Title: TG 42:2

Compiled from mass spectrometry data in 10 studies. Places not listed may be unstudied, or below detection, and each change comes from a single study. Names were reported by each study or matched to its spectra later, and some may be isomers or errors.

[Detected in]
• blood plasma (Homo sapiens): 3 studies
• urine (Homo sapiens): 1 study
• breast milk (Homo sapiens): 1 study
• esophageal squamous cell carcinoma cells (Homo sapiens): 1 study
• blood serum (Homo sapiens): 1 study
• gastrocnemius muscle (Mus musculus): 1 study
• brown adipose tissue (Mus musculus): 1 study
• ocean water column (microbial community): 1 study